## CL 18:1_18:1_18:1_18:1

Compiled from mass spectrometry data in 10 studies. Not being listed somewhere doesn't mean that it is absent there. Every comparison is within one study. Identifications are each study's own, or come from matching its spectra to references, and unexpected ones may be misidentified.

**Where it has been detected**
brain (Mus musculus) | 2 studies
cultured cells (Candida albicans) | 1 study
cultured cells (Escherichia coli) | 1 study
cancer-associated adipocytes (Mus musculus) | 1 study
spleen B cells (Mus musculus) | 1 study
testis (Mus musculus) | 1 study
cerebral cortex (Mus musculus) | 1 study
retina (Mus musculus) | 1 study
skeletal muscle satellite cells (Ovis aries) | 1 study

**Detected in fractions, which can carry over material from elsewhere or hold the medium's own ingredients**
flight muscle, mitochondria (Drosophila melanogaster) | 1 study